## Metabolites annotated in American bullfrog (Aquarana catesbeiana) liver by positive-mode reverse-phase LC-MS

Juvenile American bullfrogs were fed diets containing 0 to 5 g/kg glycyrrhizic acid, a licorice-derived triterpenoid glycoside, for 35 days. The trial assessed it as a feed additive against hepatic fat accumulation in farmed frogs. Liver extracts were analysed by untargeted reverse-phase liquid chromatography–mass spectrometry in positive ion mode, with putative library-based annotation. The list pools all diet groups.

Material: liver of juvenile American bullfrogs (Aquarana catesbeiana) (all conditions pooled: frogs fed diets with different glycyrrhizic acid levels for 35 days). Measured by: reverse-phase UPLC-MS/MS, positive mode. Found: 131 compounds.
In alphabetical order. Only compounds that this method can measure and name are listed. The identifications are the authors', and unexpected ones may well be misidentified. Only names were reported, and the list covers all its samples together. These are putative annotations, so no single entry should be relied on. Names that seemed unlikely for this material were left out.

  5'-Methylthioadenosine
  5-Hydroxyindoleacetic acid
  7-Dehydrocholesterol
  ADP-ribose
  Argininosuccinic acid
  Asparagine
  Bilirubin
  Biliverdin
  CAR 18:1
  CAR 2:0
  CAR 4:0
  CAR 6:0
  Carnitine
  Carnosine
  CDP-choline
  CDP-ethanolamine
  Cer 18:1;O2/16:0
  Cholesterol
  Choline
  Citrulline
  CMP
  Creatine
  Cystine
  Cytidine
  Deoxycytidine
  Deoxyguanosine
  Deoxyinosine
  FAD
  FMN
  Gln-Phe
  Glu-Ala
  Glu-Glu
  Glu-His
  Glu-Trp
  Glu-Tyr
  Glucose 6-phosphate
  Glutamine
  Glutarylcarnitine
  Gly-Leu
  Glycerophosphocholine
  GMP
  Guanidoacetic acid
  Guanine
  Histidine
  Ile-Arg
  Ile-Leu
  Ile-Val
  IMP
  Inosine or Ara-HX
  Leu-Ile
  Leu-Leu
  Leu-Pro
  LPC 14:0
  LPC 15:0
  LPC 16:0
  LPC 16:1
  LPC 17:0
  LPC 18:0
  LPC 18:1
  LPC 18:2
  LPC 18:3
  LPC 20:1
  LPC 20:2
  LPC 20:3
  LPC 20:4
  LPC 20:5
  LPC 22:4
  LPC 22:5
  LPC 22:6
  LPC O-16:0
  LPC P-18:0
  LPE 16:0
  LPE 16:1
  LPE 18:0
  LPE 18:1
  LPE 18:2
  LPE 20:3
  LPE 20:4
  LPE 20:5
  LPE 22:4
  LPE 22:5
  LPE P-16:0
  LPE P-18:0
  LPI 18:0
  LPI 20:4
  Lys-Ala
  Lys-Gly
  Lys-Ile
  Lys-Ser
  Lysine
  Methionine
  MG 16:0
  MG 18:0
  MG 18:1
  MG 18:2
  MG 20:4
  MG 22:6
  N6,N6,N6-Trimethyllysine
  N6-Acetyllysine
  Nicotinamide
  Nicotinic acid
  Ornithine
  Palmitoylethanolamide
  Pantothenic acid
  PC 16:0_20:5
  PE 16:0_18:1
  PE 16:0_20:4
  PE 16:0_20:5
  PE 16:0_22:5
  PE 16:1_18:2
  PE 18:1_18:2
  Phosphocholine
  PI 18:0_20:4
  Proline
  PS 18:0_18:2
  Retinol
  Riboflavin
  S-Adenosylhomocysteine
  Spermidine
  Spermine
  Sphinganine
  Sphingosine
  Succinic acid
  Taurocholic acid
  Tryptophan
  Tyrosine
  UDP
  Uracil
  Uridine
  Valine
  Xanthine

Urea cycle intermediates are well represented (citrulline, argininosuccinic acid, ornithine), consistent with the liver's role in nitrogen disposal in post-metamorphic frogs. Acylcarnitines, lysophosphatidylcholines and lysophosphatidylethanolamines with many acyl chains, monoacylglycerols, and the bile pigments biliverdin and bilirubin also appear, alongside retinol, which the liver stores. Annotations are based on mass and MS/MS matching without authentic standards.